== Leaf polar metabolites of Arabidopsis thaliana Col-0 acclimated stepwise to 25 mM NaCl compared with no added salt ==

Soil-grown Arabidopsis thaliana Col-0 plants were irrigated with nutrient solution in which NaCl was raised from 10 to 25 mM after 4 days and then kept at 25 mM until harvest. Controls received no added salt. Rosette leaf polar extracts were profiled by gas chromatography–mass spectrometry and normalized to fresh weight. Proline and the raffinose family sugars are well-known compatible solutes in plants under osmotic stress.

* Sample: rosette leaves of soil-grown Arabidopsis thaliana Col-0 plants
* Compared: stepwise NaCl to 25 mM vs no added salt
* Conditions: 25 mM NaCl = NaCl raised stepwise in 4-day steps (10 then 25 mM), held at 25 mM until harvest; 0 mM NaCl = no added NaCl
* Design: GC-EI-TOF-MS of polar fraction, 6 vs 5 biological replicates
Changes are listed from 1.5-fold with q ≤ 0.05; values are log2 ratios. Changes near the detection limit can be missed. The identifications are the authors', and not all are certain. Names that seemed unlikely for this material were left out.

Of 35 compounds compared, 6 were higher and 5 lower in “25 mM NaCl” than in “0 mM NaCl”.

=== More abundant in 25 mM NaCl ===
* Raffinose: +1.8, 6/6 agree, q=0.004
* Proline: +1.6, 6/6 agree, q=0.0002
* Galactinol: +1.5, 6/6 agree, q=0.0002
* Putrescine: +1.1, 5/6 agree, q=0.01
* Valine: +1.1, 6/6 agree, q=0.02
* Threonine: +0.8, 6/6 agree, q=0.0003

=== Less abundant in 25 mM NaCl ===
* Fumaric acid: -2.0, 6/6 agree, q=0.0002
* Phosphate: -1.6, 6/6 agree, q=3e-07
* Succinic acid: -1.2, 6/6 agree, q=0.0004
* Fructose: -1.2, 6/6 agree, q=0.001
* Citric acid: -0.7, 5/6 agree, q=0.03

Raffinose, galactinol, proline and putrescine are higher under salt, along with valine and threonine. Fumarate, succinate and citrate are lower, as are fructose and phosphate.